# Negative-mode heart lipids in the high-fat diet plus L-NAME HFpEF mouse model versus controls

Mice were given a high-fat diet together with L-NAME, which inhibits nitric oxide synthase and raises blood pressure. This 'two-hit' regimen produces heart failure with preserved ejection fraction (HFpEF): the heart stiffens and relaxes poorly while its pumping fraction stays normal. Heart tissue from these mice and from controls was profiled by LC-MS/MS in negative ion mode.

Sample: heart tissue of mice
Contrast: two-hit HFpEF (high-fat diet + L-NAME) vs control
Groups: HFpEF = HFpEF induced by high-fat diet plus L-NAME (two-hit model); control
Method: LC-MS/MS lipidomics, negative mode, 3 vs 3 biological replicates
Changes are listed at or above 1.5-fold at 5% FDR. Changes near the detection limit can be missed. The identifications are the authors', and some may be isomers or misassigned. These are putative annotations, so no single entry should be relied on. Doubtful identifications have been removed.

Of 81 compounds compared, 17 were higher and 19 lower in “HFpEF” than in “control”.

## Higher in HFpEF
metabolite	factor	same direction in
PE O-20:1_20:4	3.4-fold	3/3
LPE 22:5	2.8-fold	3/3
PE O-18:1_20:4	2.7-fold	3/3
FA 20:3	2.7-fold	3/3
PE O-16:1_20:4	2.4-fold	3/3
PE O-16:1_22:5	2.3-fold	3/3
CL 18:1_18:1_18:2_18:2	2.3-fold	3/3
FA 22:4	2.1-fold	3/3
CL 18:2_18:2_18:2_20:3	1.9-fold	3/3
PE O-20:1_22:4	1.9-fold	3/3
FA 20:2	1.8-fold	3/3
PG 18:0_20:4	1.8-fold	3/3
CL 18:1_18:2_18:2_22:6	1.8-fold	3/3
PC 18:0_20:2	1.7-fold	3/3
FA 18:1	1.7-fold	3/3
PE O-18:1_18:1	1.6-fold	3/3
LPE 20:4	1.5-fold	3/3

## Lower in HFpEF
molecule	factor	same direction in
FA 20:5	5.2-fold	3/3
LPC 17:0	2.8-fold	3/3
FA 18:3	2.7-fold	3/3
PE 22:6_22:6	2.7-fold	3/3
FA 24:1	2.7-fold	3/3
Lignoceric acid	2.6-fold	3/3
PG 18:2_18:2	2.3-fold	3/3
LPE 22:6	2.1-fold	3/3
FA 22:6	2.1-fold	3/3
LPC 22:5	2-fold	3/3
LPC 16:1	2-fold	3/3
LPG 18:2	1.9-fold	3/3
LPE 18:2	1.9-fold	3/3
Heptadecanoic acid	1.8-fold	3/3
FA 18:2	1.7-fold	3/3
PC O-16:1_16:0	1.7-fold	3/3
PE O-16:1_20:5	1.6-fold	3/3
FA 22:5	1.5-fold	3/3
PC O-18:0_16:0	1.5-fold	3/3

Several omega-3 species are lower in HFpEF hearts, among them free eicosapentaenoic, alpha-linolenic and docosahexaenoic acids and PE 22:6_22:6. Free FA 20:3 and FA 22:4, and arachidonate-containing ether PE species, are higher. Because the model includes a high-fat diet, part of this shift may reflect the fatty acid composition of the diet rather than heart failure itself.